# Docosyl caffeate

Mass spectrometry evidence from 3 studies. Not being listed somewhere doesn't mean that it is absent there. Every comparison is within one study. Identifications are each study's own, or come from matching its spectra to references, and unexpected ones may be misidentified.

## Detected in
  root (Arabidopsis thaliana) | 2 studies
  seed (Arabidopsis thaliana) | 1 study
  shoot (Arabidopsis thaliana) | 1 study

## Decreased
  roots of 14-day-old Arabidopsis thaliana seedlings grown in vitro | tunicamycin (100 ng/ml) vs DMSO, IRE1B-complemented double mutant | 1.6-fold (n=6)
  roots of 14-day-old Arabidopsis thaliana seedlings grown in vitro | ire1a ire1b double mutant vs wild type, both on tunicamycin | 1.6-fold (n=6)
  shoots of 14-day-old Arabidopsis thaliana seedlings grown in vitro | tunicamycin (100 ng/ml) vs DMSO, wild type | 2-fold (n=6)